## Metabolites of dog ovary (negative-ion LC-MS/MS), unsupplemented controls

Ovaries were collected from domestic dogs that did not receive folic acid supplements. They served as controls in a study of how dietary folic acid affects reproductive-tract and systemic metabolism. The tissue extracts were profiled by untargeted reversed-phase liquid chromatography–tandem mass spectrometry in negative ion mode, which favours acidic compounds such as fatty acids, organic acids, nucleotides and anionic phospholipids.

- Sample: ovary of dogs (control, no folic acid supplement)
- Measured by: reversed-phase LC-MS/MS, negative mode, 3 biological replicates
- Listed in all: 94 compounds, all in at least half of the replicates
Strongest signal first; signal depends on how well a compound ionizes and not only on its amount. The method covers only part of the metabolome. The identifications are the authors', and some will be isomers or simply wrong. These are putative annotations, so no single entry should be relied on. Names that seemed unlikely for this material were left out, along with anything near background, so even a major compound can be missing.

| Rank | Compound |
| --- | --- |
| 1 | Arachidonic acid |
| 2 | Adrenic acid |
| 3 | Docosahexaenoic acid |
| 4 | Docosapentaenoic acid |
| 5 | Xanthine |
| 6 | FA 20:2 |
| 7 | Dihomo-gamma-linolenic acid |
| 8 | LPC 20:4 |
| 9 | LPI 20:4 |
| 10 | LPA 18:0 |
| 11 | LPC 16:0 |
| 12 | LPE 20:4 |
| 13 | Glutamic acid |
| 14 | Taurine |
| 15 | Pantothenic acid |
| 16 | LPC 18:2 |
| 17 | Malic acid |
| 18 | LPC 18:1 |
| 19 | Xanthosine |
| 20 | Tyrosine |
| 21 | Uridine |
| 22 | LPC 18:0 |
| 23 | LPE 22:4 |
| 24 | Inosine |
| 25 | LPI 16:0 |
| 26 | Uracil |
| 27 | LPS 18:1 |
| 28 | LPE O-18:1 |
| 29 | LPS 18:0 |
| 30 | AMP |
| 31 | LPE 18:2 |
| 32 | LPE 22:5 |
| 33 | Histidine |
| 34 | Uric acid |
| 35 | Aspartic acid |
| 36 | Glutamine |
| 37 | LPE 22:6 |
| 38 | 13-HODE |
| 39 | Guanosine |
| 40 | Mannose 6-phosphate |
| 41 | UMP |
| 42 | N-Acetylalanine |
| 43 | Gluconic acid |
| 44 | 9,10-DiHOME |
| 45 | Glyceric acid |
| 46 | Fructose |
| 47 | N-Acetylaspartic acid |
| 48 | 12,13-DiHOME |
| 49 | PG 16:0_18:2 |
| 50 | GMP |
| 51 | Lysine |
| 52 | 2-Hydroxyglutaric acid |
| 53 | LPE 16:1 |
| 54 | Threonine |
| 55 | Glucose 1-phosphate |
| 56 | CMP |
| 57 | PE 16:0_20:3 |
| 58 | FAD |
| 59 | Serine |
| 60 | LPC 17:0 |
| 61 | LPI 18:1 |
| 62 | Arginine |
| 63 | Glu-Glu |
| 64 | Leu-Pro |
| 65 | LPC 14:0 |
| 66 | Ethylmalonic acid |
| 67 | Ala-Leu |
| 68 | Citrulline |
| 69 | Carnosine |
| 70 | LPC O-18:0 |
| 71 | Glu-Gln |
| 72 | 2'-Deoxyinosine |
| 73 | 4-Hydroxyphenyllactic acid |
| 74 | Pentadecanoic acid |
| 75 | Indoxyl sulfate |
| 76 | Thymidine |
| 77 | PE O-18:1_22:4 |
| 78 | N-Acetylglutamic acid |
| 79 | Cystathionine |
| 80 | PI 18:0_20:4 |
| 81 | PE 16:0_18:0 |
| 82 | ADP |
| 83 | Lauric acid |
| 84 | Deoxycytidine |
| 85 | Indolelactic acid |
| 86 | Myristic acid |
| 87 | Hippuric acid |
| 88 | Cystine |
| 89 | Kynurenic acid |
| 90 | 17alpha-Hydroxyprogesterone |
| 91 | Deoxyuridine |
| 92 | Folic acid |
| 93 | Ala-Ala |
| 94 | Tryptophan |

Free polyunsaturated fatty acids lead the list, notably arachidonic and adrenic acid, and lysophospholipids carrying 20:4 chains are also prominent. Free fatty acids can be released by lipases during tissue handling, so their prominence may partly reflect sample processing. Ovary is well perfused, so blood-borne compounds such as indoxyl sulfate and hippuric acid are expected alongside tissue metabolites.